Targeted metabolites in Thalassiosira pseudonana culture filtrate after 8 h co-culture with Ruegeria pomeroyi (negative ion mode)

Seven-day cultures of the diatom Thalassiosira pseudonana, whose released organic matter was the only carbon source, were inoculated with the marine Rhodobacterales bacterium Ruegeria pomeroyi DSS-3. Filtrate taken 8 h later was derivatized with benzoyl chloride and measured by targeted LC-MS/MS in negative ion mode. Compounds present reflect diatom release minus bacterial uptake, plus anything the bacterium itself excretes.

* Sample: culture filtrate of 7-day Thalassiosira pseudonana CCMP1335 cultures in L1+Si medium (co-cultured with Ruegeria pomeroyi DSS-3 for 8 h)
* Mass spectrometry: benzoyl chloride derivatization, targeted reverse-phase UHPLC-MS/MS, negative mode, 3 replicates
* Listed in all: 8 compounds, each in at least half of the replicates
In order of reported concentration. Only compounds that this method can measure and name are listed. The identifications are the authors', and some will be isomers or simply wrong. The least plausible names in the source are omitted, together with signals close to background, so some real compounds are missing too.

Aspartic acid; Proline; Asparagine; Thymidine; Homoserine; Pantothenic acid; 2-Aminoethylphosphonic acid: seen in 2 of 3; 3'-AMP: seen in 2 of 3.

Aspartic acid dominates the quantified compounds, followed by proline and asparagine, with thymidine, homoserine, pantothenic acid, 2-aminoethylphosphonic acid and 3'-AMP present at much lower levels. The filtrate contains products of both organisms, so a compound's presence does not say which one released it.